## TG 64:10

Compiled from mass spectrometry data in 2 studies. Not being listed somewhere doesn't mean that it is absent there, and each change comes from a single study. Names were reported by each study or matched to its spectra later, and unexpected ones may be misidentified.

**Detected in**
ovary (Mytilus edulis) | 1 study
testis (Mytilus edulis) | 1 study
ocean water column (microbial community) | 1 study